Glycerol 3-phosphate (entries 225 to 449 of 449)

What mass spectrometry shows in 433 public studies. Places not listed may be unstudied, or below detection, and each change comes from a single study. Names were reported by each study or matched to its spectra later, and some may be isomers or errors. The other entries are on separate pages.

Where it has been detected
* brown adipocytes (Mus musculus) [1 study]
* RAW264.7 cells (Mus musculus) [1 study]
* femur (Mus musculus) [1 study]
* heart left ventricle (Mus musculus) [1 study]
* Kupffer cells (Mus musculus) [1 study]
* hepatocellular carcinoma (Mus musculus) [1 study]
* jejunum (Mus musculus) [1 study]
* BV-2 cells (Mus musculus) [1 study]
* tumor-associated macrophages (Mus musculus) [1 study]
* MSIE cells (Mus musculus) [1 study]
* mammary epithelial organoids (Mus musculus) [1 study]
* proximal tubular epithelial cells (Mus musculus) [1 study]
* gut contents (Mus musculus) [1 study]
* stomach (Mus musculus) [1 study]
* lens (Mus musculus) [1 study]
* lens fiber cells (Mus musculus) [1 study]
* epididymal white adipose tissue (Mus musculus) [1 study]
* skeletal muscle (Mus musculus) [1 study]
* visceral white adipose tissue (Mus musculus) [1 study]
* embryonic stem cells (Mus musculus) [1 study]
* prostate (Mus musculus) [1 study]
* placenta (Mus musculus) [1 study]
* fetal serum (Mus musculus) [1 study]
* entorhinal cortex (Mus musculus) [1 study]
* primary visual cortex (Mus musculus) [1 study]
* embryonic fibroblasts (Mus musculus) [1 study]
* striatum (Mus musculus) [1 study]
* blood serum (Mus musculus with Babesia microti) [1 study]
* bone marrow stromal cells (Mus musculus) [1 study]
* bone marrow monocytes (Mus musculus) [1 study]
* cultured cells (Mycobacterium tuberculosis) [1 study]
* leaf (Nicotiana benthamiana) [1 study]
* blood serum (Oreochromis niloticus) [1 study]
* blood plasma (Oryctolagus cuniculus) [1 study]
* abdominal aorta (Oryctolagus cuniculus) [1 study]
* developing grain (Oryza sativa) [1 study]
* leaf (Oryza sativa) [1 study]
* longissimus dorsi muscle (Ovis aries) [1 study]
* colonic contents (Ovis aries) [1 study]
* milk (Ovis aries) [1 study]
* root (Panicum virgatum with Laccaria bicolor) [1 study]
* feces (Panthera tigris altaica) [1 study]
* mycelium (Penicillium italicum) [1 study]
* mycelium (Phytophthora nicotianae) [1 study]
* leaf (Pisum sativum) [1 study]
* hemolymph (Plagiodera versicolora) [1 study]
* fruiting body (Pleurotus geesteranus) [1 study]
* phloem (Populus tremula) [1 study]
* cambium (Populus tremula) [1 study]
* expanding xylem (Populus tremula) [1 study]
* mature xylem (Populus tremula) [1 study]
* cultured cells (Prochlorococcus marinus) [1 study]
* cultured cells (Proteus mirabilis) [1 study]
* stem (Prunus mume) [1 study]
* stem (Prunus mume with Prunus persica) [1 study]
* cultured cells (Pseudomonas aeruginosa) [1 study]
* cultured cells (Pseudomonas protegens) [1 study]
* cultured cells (Pseudomonas umsongensis) [1 study]
* esophagus (Rattus norvegicus) [1 study]
* colon (Rattus norvegicus) [1 study]
* cecal content (Rattus norvegicus) [1 study]
* feces (Rattus norvegicus) [1 study]
* kidney (Rattus norvegicus) [1 study]
* myocardium (Rattus norvegicus) [1 study]
* blood plasma (Rattus norvegicus) [1 study]
* left ventricle (Rattus norvegicus) [1 study]
* INS-1 cells (Rattus norvegicus) [1 study]
* NRK-49F cells (Rattus norvegicus) [1 study]
* callus (Rhododendron bailiense) [1 study]
* cultured cells (Ruegeria pomeroyi) [1 study]
* bark (Salix integra) [1 study]
* bark (Salix miyabeana) [1 study]
* bark (Salix × jiangsuensis) [1 study]
* shoot (Secale cereale) [1 study]
* liver (Silurus meridionalis) [1 study]
* leaf (Solanum habrochaites) [1 study]
* glandular trichome (Solanum habrochaites) [1 study]
* ovary (Solanum lycopersicum) [1 study]
* leaf (Solanum lycopersicum) [1 study]
* glandular trichome (Solanum lycopersicum) [1 study]
* cultured cells (Streptococcus pyogenes) [1 study]
* embryo (Strongylocentrotus purpuratus) [1 study]
* oocytes (Sus scrofa) [1 study]
* cervix (Sus scrofa) [1 study]
* jejunum (Sus scrofa) [1 study]
* sausage (Sus scrofa) [1 study]
* heart (Sus scrofa) [1 study]
* milk (Sus scrofa) [1 study]
* cultured cells (Synechococcus sp.) [1 study]
* feces (Taeniopygia guttata) [1 study]
* cultured cells (Thalassiosira pseudonana) [1 study]
* cultured cells (Thalassiosira sp.) [1 study]
* feces (Trachemys scripta elegans) [1 study]
* grain flour (Triticum aestivum) [1 study]
* leaf (Vitis vinifera) [1 study]
* grassland soil (microbial community) [1 study]
* aerobic granular sludge (microbial community) [1 study]
* enrichment culture (microbial community) [1 study]
* rhizosphere (microbial community) [1 study]
* rhizosphere (microbial community with Nicotiana tabacum) [1 study]
* kefir (microbial community with Bos taurus) [1 study]
* hot spring microbial mat (microbial community) [1 study]
* supragingival dental plaque (microbial community with Homo sapiens) [1 study]
* hindgut (microbial community with Bombus terrestris) [1 study]
* rhizosphere soil (microbial community with Glycine max) [1 study]

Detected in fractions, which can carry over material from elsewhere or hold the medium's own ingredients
* cell suspension culture, soluble fraction (Arabidopsis thaliana) [1 study]
* seedling, exudate (Arabidopsis thaliana) [1 study]
* leaf surface, surface wash (Arabidopsis thaliana) [1 study]
* cultured cells, culture medium (Aspergillus fumigatus) [1 study]
* cultured cells, culture medium (Bacillus sp. HC-1) [1 study]
* cultured cells, extracellular vesicles (Bacillus subtilis) [1 study]
* duodenum, mucus (Camelus bactrianus) [1 study]
* cultured cells, culture medium (Enterococcus faecalis) [1 study]
* cultured cells, culture medium (Enterococcus faecium) [1 study]
* cultured cells, outer membrane vesicles (Escherichia coli) [1 study]
* cell lysate, cell extract (Escherichia coli) [1 study]
* cultured cells, culture medium (Gordonia sp. HAEJ-1) [1 study]
* seawater, dissolved metabolites (Gorgonia ventalina) [1 study]
* Ect1/E6E7 cells, culture medium (Homo sapiens with Lactobacillus crispatus) [1 study]
* End1/E6E7 cells, culture medium (Homo sapiens with Lactobacillus crispatus) [1 study]
* VK2/E6E7 cells, culture medium (Homo sapiens with Lactobacillus crispatus) [1 study]
* cultured cells, culture medium (Klebsiella aerogenes) [1 study]
* cultured cells, culture medium (Lacticaseibacillus rhamnosus) [1 study]
* cultured cells, culture medium (Lactobacillus crispatus) [1 study]
* cultured cells, outer membrane vesicles (Lactococcus lactis) [1 study]
* cultured cells, culture medium (Leucobacter sp. HA-1 with Bacillus sp. HC-1) [1 study]
* cultured cells, culture medium (Leucobacter sp. HA-1 with Gordonia sp. HAEJ-1) [1 study]
* cultured cells, culture medium (Limosilactobacillus fermentum) [1 study]
* cultured cells, culture medium (Morganella morganii) [1 study]
* MSIE cells, culture medium (Mus musculus) [1 study]
* adipocytes differentiated from stromal vascular cells, culture medium (Mus musculus) [1 study]
* seawater, dissolved metabolites (Plexaura homomalla) [1 study]
* seawater, dissolved metabolites (Porites astreoides) [1 study]
* cultured cells, culture medium (Providencia stuartii) [1 study]
* seawater, dissolved metabolites (Pseudodiploria strigosa) [1 study]
* seawater, dissolved metabolites (Ramicrusta textilis) [1 study]
* seawater, dissolved metabolites (Siderastrea siderea) [1 study]
* cultured cells, culture medium (Streptomyces sp. HU2014) [1 study]
* seawater, dissolved fraction (microbial community) [1 study]
* seawater, dissolved metabolites (microbial community) [1 study]
* coral reef seawater, dissolved organic matter (microbial community) [1 study]

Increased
* human A549 lung carcinoma cells; Newcastle disease virus infection (MOI 3, 24 h) vs mock: 2.5-fold (n=5)
* human T cells expanded in culture from peripheral blood mononuclear cells after anti-CD3/CD28 activation; 10 mM lactic acid vs control medium (12 days): 1.6-fold (n=4)
* blood plasma of 40-week-old rats; spontaneously hypertensive rats vs Wistar-Kyoto rats: 1.6-fold (n=6)
* EDTA blood plasma of adults; acute GvHD onset vs no GvHD, both after allogeneic stem cell transplant: 1.5-fold (n=12)
* EDTA blood plasma of adults; transplant recipients at acute GvHD onset vs healthy sibling donors: 2.2-fold (n=12)
* blood plasma of patients undergoing cholecystectomy in Nepal; S. Paratyphi A gallbladder carriage vs non-carriage surgical controls: 2.2-fold (n=5)
* serum of C57BL/6 mice; cholecystectomy vs sham operation, 6 weeks after surgery: 2.1-fold (n=6)
* serum of Sprague-Dawley rats; podophyllotoxin (20 mg/kg/day) vs control: 1.9-fold (n=7)
* blood serum of 24-week-old FVB mice; high-fat diet vs control diet, both Hi-MYC: 1.8-fold (n=6)
* cultured bloodstream-form Trypanosoma brucei Lister 427 cells; acoziborole-resistant (drug withdrawn 48 h) vs wild type, both without drug: 1.7-fold (n=4)
* cultured bloodstream-form Trypanosoma brucei Lister 427 cells; acoziborole-resistant vs wild type, both with acoziborole: 1.9-fold (n=4)
* bone marrow-derived macrophages from male C57BL/6 mice, differentiated with L929-conditioned medium; IFN-γ (overnight) vs unstimulated: 2.1-fold (n=4)
* human ciPTEC-14.4 conditionally immortalized proximal tubule epithelial cells; serum-free medium (24 h) vs serum-containing medium: 15-fold (n=6)
* colonic contents of male C57BL/6 mice; 30% alcohol (8 weeks) vs no alcohol: 31-fold (n=6)
* cells of Pseudomonas umsongensis strain CR14; pvdA deletion vs wild type, both grown with 2.0 mg/L cadmium: 1.8-fold (n=6)
* colonies of Bacillus siamensis BT-9-1 grown on YM agar; saline-alkali stress (pH 8.5, 0.5% NaCl) vs normal medium: 2.2-fold (n=3)
* conditioned MRS culture medium of Limosilactobacillus fermentum strain M5e grown anaerobically; 6400 µmol/L uric acid (48 h) vs plain MRS medium: 2.8-fold (n=3)
* conditioned MRS medium of Lacticaseibacillus rhamnosus M2b cultures; uric acid (6400 µmol/L, 48 h) vs MRS medium alone: 5.8-fold (n=6)
* LB broth culture supernatant for Sphingomonas paucimobilis; Sphingomonas paucimobilis-conditioned vs uninoculated LB medium: 5.6-fold (n=3)
* cultured cells of the raphidophyte Heterosigma akashiwo CCMP2393; nitrogen stress vs nutrient replete: 2.6-fold (n=3)
* cultured cells of the haptophyte Prymnesium (Chrysochromulina) polylepis CCMP1757; nitrogen stress vs nutrient replete: 2.5-fold (n=3)
* cells of the clinical Escherichia coli isolate MS14384; pooled human serum vs RPMI medium (2 h): 1.9-fold (n=6)
* Streptococcus pneumoniae D39 cells grown in chemically defined medium; spxB mutant vs wild type: 3.1-fold (n=6)
* Streptococcus pneumoniae D39 cells grown in chemically defined medium; spxB lctO double mutant vs wild type: 2.3-fold (n=6)
* Staphylococcus aureus RN4220 cells grown 5 h in basic medium; adapted citZ mutant vs initial transformant, both carrying pD4-19: 1.7-fold (n=3)
* Mesotaenium endlicherianum SAG 12.97 cells grown on solid medium; UV-B for 2 h vs control light at 2 h: 3.5-fold (n=3)
* Mesotaenium endlicherianum SAG 12.97 cells grown on solid medium; UV-B for 3 h vs control light at 3 h: 2.7-fold (n=3)
* Mesotaenium endlicherianum SAG 12.97 cells grown on solid medium; 3 h UV-B vs control light, at 5 h: 2.7-fold (n=3)
* lower esophagus of male Wistar rats; surgically induced reflux esophagitis vs sham surgery, both given saline: 1.7-fold (n=6)
* colonic feces of Sprague-Dawley rats; podophyllotoxin vs control: 58-fold (n=7)
* top 5 mm of a hot spring chlorophototrophic microbial mat (Mushroom Spring, Yellowstone); mid-day (13:30 h) vs night (01:00 h): 2-fold (n=3)
* whole synchronized L4/young adult Caenorhabditis elegans; pgph-1; pgph-2; pgph-3 triple mutant vs wild type, both with 400 mM NaCl for 2 h: 2.8-fold (n=8)
* leaves of young glasshouse-grown Camelina sativa plants from a diversity panel of accessions; drought (15–20% soil water content) vs well-watered, same accessions: 2.4-fold (n=34)
* liver of mice after hepatic ischemia-reperfusion; Btg2 knockout vs wild type, both after hepatic ischemia-reperfusion: 3.1-fold (n=5)
* human PC-3M prostate cancer cells; KMT9α siRNA knockdown vs control siRNA (72 h): 2.2-fold (n=6)
* human Ramos Burkitt lymphoma cells; BCR knockout vs wild type, both with oligomycin (1 µM overnight): 1.6-fold (n=4)
* roots of soybean (Glycine max) plants; salt stress vs untreated: 2.5-fold (n=4)
* roots of 4-week-old soil-grown Arabidopsis thaliana plants; 6 days of water withholding vs well watered, BRL3 overexpressor: 2.5-fold (n=4)
* preservative-free low-temperature pork sausage in natural porcine casing; storage at 20 °C for 6 days vs day 0: 2.1-fold (n=6)
* preservative-free low-temperature pork sausage in natural porcine casing; storage at 20 °C for 8 days vs day 0: 2.2-fold (n=6)
* preservative-free low-temperature pork sausage in natural porcine casing; storage at 20 °C for 10 days vs day 0: 2.1-fold (n=6)
* preservative-free low-temperature pork sausage in natural porcine casing; storage at 20 °C for 12 days vs day 0: 1.9-fold (n=6)
* whole 11-day-old Arabidopsis thaliana seedlings grown on agar plates; 200 mM NaCl (24 h) vs no NaCl, wild type: 5.5-fold (n=3)
* whole 11-day-old Arabidopsis thaliana seedlings grown on agar plates; arr1,10,12 triple mutant vs wild type, both 200 mM NaCl for 24 h: 5.8-fold (n=3)

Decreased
* serum of female BALB/c mice; Babesia microti infection, 9 days vs non-infected: 2.4-fold (n=8)
* blood serum of 87-week-old female C57BL/6J mice; calorie restriction (fasted overnight) vs ad libitum feeding (not fasted): 1.5-fold (n=8)
* blood serum of 87-week-old female C57BL/6J mice; calorie restriction in two meals (fasted overnight) vs ad libitum feeding (not fasted): 1.6-fold (n=8)
* Mycobacterium tuberculosis mc2 6206 (avirulent H37Rv ΔpanCD ΔleuCD) cells grown in 7H9 medium; isoniazid-resistant katG mutant vs drug-susceptible parent: 1.9-fold (n=6)
* Candida glabrata cells incubated in DMEM; ASN2 deletion vs wild type, both 3 h in DMEM: 1.7-fold (n=6)
* cells of Streptococcus pyogenes strain PS006 (M28); pooled human serum vs RPMI 1640 medium: 1.7-fold (n=6)
* dehulled developing grains from superior spikelets of field-grown rice; elevated temperature vs ambient, superior spikelets at 15 days after flowering: 1.6-fold (n=6)
* immortalized mouse embryonic fibroblasts (Pkm2 floxed, Cre-ER); Pkm2 knockout (4-hydroxytamoxifen-induced Cre-ER) vs wild type: 2.5-fold (n=4)
* human erythroblasts differentiated in culture from cord blood CD34+ cells; 0.2 µM DZNep (4 days) vs DMSO: 1.5-fold (n=3)
* lower esophagus of male Wistar rats; quercetin (100 mg/kg, 14 days) vs saline, both with reflux esophagitis: 1.5-fold (n=6)
* feces of female C57BL/6J mice; antibiotic treatment vs untreated: 21-fold (n=8)
* topsoil (0–10 cm) from field plots of a grassland plant-exclusion experiment; bare (plant exclusion) vs vegetated grassland: 8.2-fold (n=7)
* human HCCLM3 hepatocellular carcinoma cells; RIOK1 knockout vs control: 2.1-fold (n=5)
* hearts of 15-week-old male FVB mice; ERRα knockout vs wild type: 2.3-fold (n=8)
* hearts of 15-week-old male FVB mice; ErbB2 knock-in plus ERRα knockout vs wild type: 1.8-fold (n=8)
* hearts of 15-week-old male FVB mice; ErbB2 knock-in plus ERRα knockout vs ErbB2 knock-in alone: 2-fold (n=8)
* left ventricular myocardium of male C57BL/6J mice; myocardial ischemia-reperfusion (infarct border zone) vs sham: 1.8-fold (n=8)
* human HSC-3 oral squamous cell carcinoma cells; glucose deprivation (14 h) vs high glucose: 2.7-fold (n=5)
* leaves of field-grown rice during grain filling; elevated temperature vs ambient, 30 days after flowering: 1.6-fold (n=6)
* liver of adult male C57BL/6J mice; high-fat diet vs standard diet, NQO1 transgenic: 2.4-fold (n=5)
* liver of adult male wild toad-headed lizards (Phrynocephalus vlangalii); high altitude (4250 m) vs low altitude (2960 m) population: 1.7-fold (n=10)
* subcutaneous xenograft tumors of human Lu-139 small cell lung cancer cells in NOG mice; niacin-free diet vs normal diet, both with GNE-617: 3.3-fold (n=4)
* subcutaneous xenograft tumors of human Lu-139 small cell lung cancer cells in NOG mice; GNE-617 vs untreated, both on niacin-free diet: 5-fold (n=4)
* resected lung tissue from patients with early-stage lung adenocarcinoma; early-stage lung adenocarcinoma tumour vs paired normal adjacent tissue: 2.4-fold (n=65)
* ovaries of Solanum lycopersicum cv. Micro-Tom plants; pollinated vs unpollinated, 4 days after anthesis, wild type: 2.7-fold (n=6)
* ovaries of Solanum lycopersicum cv. Micro-Tom plants; procera mutant vs wild type, unpollinated, 4 days after anthesis: 2-fold (n=6)
* pancreatic tissue from patients with pancreatic ductal adenocarcinoma; PDAC tumor vs non-tumor pancreatic tissue: 1.8-fold (n=33)
* promastigotes of Leishmania lainsoni EGFP clone; stationary phase vs exponential phase, promastigotes: 7-fold (n=4)
* promastigotes of Leishmania lainsoni EGFP clone; potassium antimonyl tartrate (48 h) vs untreated exponential phase, promastigotes: 9.1-fold (n=3)
* roots of Glycine max plants at 85 days; high-protein low-oil substitution line vs Suinong14: 6.1-fold (n=6)
* whole 11-day-old Arabidopsis thaliana seedlings grown on agar plates; ahp2,3,5 triple mutant vs wild type, without NaCl: 1.7-fold (n=3)
* whole 11-day-old Arabidopsis thaliana seedlings grown on agar plates; ahp2,3,5 triple mutant vs wild type, both 200 mM NaCl for 24 h: 2-fold (n=3)
* skin biopsies from the lower leg of older human adults; chronic venous ulcer edge vs unwounded skin: 3.9-fold (n=9)
* taproots of greenhouse-grown sugarbeet (Beta vulgaris) plants; 120 d storage at 5 °C vs at harvest: 1.9-fold (n=6)
* taproots of greenhouse-grown sugarbeet (Beta vulgaris) plants; 120 d storage at 12 °C vs at harvest: 2.5-fold (n=6)
* Lu-139 small cell lung carcinoma xenograft tumours grown subcutaneously in NOG mice; GNE-617 (collected day 5) vs no inhibitor, both on niacin-free diet: 1.6-fold (n=5)
* Lu-139 small cell lung carcinoma xenograft tumours grown subcutaneously in NOG mice; GNE-617 (collected day 7) vs no inhibitor, both on niacin-free diet: 4.1-fold (n=5)

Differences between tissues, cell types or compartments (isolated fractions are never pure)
* Camelus bactrianus mucus; ileal vs duodenal Peyer's patches: 220-fold lower (n=6)
* Kalanchoe fedtschenkoi; root tip vs mature leaf: 2.1-fold lower (n=3)
* Kalanchoe fedtschenkoi; stem vs mature leaf: 1.5-fold lower (n=3)